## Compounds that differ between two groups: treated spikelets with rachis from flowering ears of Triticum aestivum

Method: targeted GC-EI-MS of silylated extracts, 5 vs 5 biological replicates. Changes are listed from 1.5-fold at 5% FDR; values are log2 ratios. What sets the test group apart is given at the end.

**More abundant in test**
compound	log2 fold change	same direction in
Lysine	+1.9	5/5
Isoleucine	+1.9	5/5
Shikimic acid	+1.4	3/3
Valine	+1.2	5/5
Tyrosine	+1.1	5/5
Putrescine	+1.0	5/5
Quinic acid	+1.0	5/5
Phenylalanine	+0.9	5/5
Methionine	+0.9	5/5
Threonine	+0.9	5/5
Urea	+0.8	5/5
Proline	+0.7	5/5

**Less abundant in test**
compound	log2 fold change	same direction in
Glucose 6-phosphate	-1.0	5/5
Spermidine	-0.9	3/3
Xylitol	-0.9	5/5
Fructose	-0.7	5/5
Threonic acid	-0.6	5/5

What differed: deoxynivalenol vs water mock at 24 h, cultivar Remus. Deoxynivalenol, the main trichothecene toxin of Fusarium graminearum, binds the ribosome and halts protein synthesis. Flowering ears of the spring wheat cultivar Remus received 1 mg of toxin or water on ten central spikelets. The treated section of the ear, with rachis, was sampled 24 h later for targeted GC-MS of polar metabolites.

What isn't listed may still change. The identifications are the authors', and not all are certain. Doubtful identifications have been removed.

Many amino acids rise, led by lysine and isoleucine and including valine, tyrosine, phenylalanine, methionine, threonine and proline. Shikimic acid, an intermediate on the route to aromatic amino acids, and the related quinic acid are also higher, as are putrescine and urea. Glucose 6-phosphate, fructose, spermidine, xylitol and threonic acid are lower.